## Huang Suan fermented rapeseed pods and Allium chrysanthum: metabolites at day 15 versus day 0 of fermentation

This traditional Guizhou ferment combines young post-flowering rapeseed (Brassica napus) pods with Allium chrysanthum and a splash of baijiu, then ferments spontaneously at 20 °C. Lactic acid bacteria become dominant as the pH drops. The comparison contrasts two-week fermented material with the freshly made mix at day 0.

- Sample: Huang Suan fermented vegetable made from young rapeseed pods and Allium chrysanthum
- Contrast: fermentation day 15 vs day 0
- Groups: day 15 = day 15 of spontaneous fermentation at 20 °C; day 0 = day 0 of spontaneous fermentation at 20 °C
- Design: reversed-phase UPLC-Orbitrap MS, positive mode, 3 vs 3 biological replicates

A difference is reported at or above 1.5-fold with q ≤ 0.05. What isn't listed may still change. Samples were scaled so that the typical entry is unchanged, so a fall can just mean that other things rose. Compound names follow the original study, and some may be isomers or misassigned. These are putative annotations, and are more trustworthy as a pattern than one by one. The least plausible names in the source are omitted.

Of 110 compounds tested, 36 were higher and 24 lower in “day 15” than in “day 0”.

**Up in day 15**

| compound | factor | replicates agreeing |
| --- | --- | --- |
| Tyramine | 47× | 3/3 |
| Val-Pro | 16× | 3/3 |
| Trp-Ser | 11× | 3/3 |
| Met-Trp | 6.8× | 3/3 |
| Ile-Pro | 6.1× | 3/3 |
| Tyr-Gly | 6× | 3/3 |
| Ile-Gln | 5.4× | 3/3 |
| Lys-Trp | 5.3× | 3/3 |
| Trp-Thr | 4.4× | 3/3 |
| Tyr-Thr | 4.3× | 3/3 |
| Phenethylamine | 4× | 3/3 |
| Ile-Asp | 3.9× | 3/3 |
| Trp-Pro | 3.6× | 3/3 |
| Ser-Pro | 3.5× | 3/3 |
| Methionine | 3.3× | 3/3 |
| Ile-Thr | 3.3× | 3/3 |
| Ile-Val | 3.2× | 3/3 |
| Trp-Tyr | 3.1× | 3/3 |
| Kynurenine | 2.9× | 3/3 |
| Leu-Trp | 2.8× | 3/3 |
| Ile-Arg | 2.8× | 3/3 |
| Ile-Ala | 2.3× | 3/3 |
| Trp-Phe | 2.1× | 3/3 |
| Trp-Ala | 2× | 3/3 |
| Trp-Leu | 1.9× | 3/3 |
| Gly-Leu | 1.9× | 3/3 |
| Lys-Ser | 1.9× | 3/3 |
| Ile-Asn | 1.8× | 3/3 |
| Ornithine | 1.8× | 3/3 |
| Val-Val | 1.7× | 3/3 |
| Tyr-Phe | 1.7× | 3/3 |
| Serine | 1.7× | 3/3 |
| Ascorbigen | 1.6× | 3/3 |
| Glu-Tyr | 1.6× | 3/3 |
| Thr-Trp | 1.5× | 3/3 |
| Val-Ala | 1.5× | 3/3 |

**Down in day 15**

| name | factor | replicates agreeing |
| --- | --- | --- |
| Guanosine | 190× | 3/3 |
| Adenosine | 43× | 3/3 |
| Sucrose | 41× | 3/3 |
| Cytidine | 33× | 3/3 |
| 5'-Methylthioadenosine | 19× | 3/3 |
| Tyrosine | 17× | 3/3 |
| Kaempferol 3-glucosyl-(1->2)-gentiobioside | 15× | 3/3 |
| Astragalin | 12× | 3/3 |
| Kaempferol 3-sophoroside | 12× | 3/3 |
| Sulforaphane | 10× | 3/3 |
| Glutamine | 9.3× | 3/3 |
| Adenine | 5.6× | 3/3 |
| Guanine | 4.2× | 3/3 |
| Glu-Ile | 4.2× | 3/3 |
| Glu-Leu | 3.7× | 3/3 |
| Ser-Ile | 3.5× | 3/3 |
| Betaine | 2.4× | 3/3 |
| Ser-Phe | 2.4× | 3/3 |
| Choline | 1.9× | 3/3 |
| LPC 18:1 | 1.7× | 3/3 |
| Ser-Val | 1.7× | 3/3 |
| Cytosine | 1.7× | 3/3 |
| Gln-Leu | 1.6× | 3/3 |
| Riboflavin | 1.5× | 3/3 |

Tyramine climbs while tyrosine falls, consistent with bacterial decarboxylation of tyrosine. Sucrose, purine nucleosides, glutamine, sulforaphane and several kaempferol glycosides decline, reflecting consumption of plant sugars and breakdown of plant secondary metabolites. Dipeptide sequence assignments are tentative.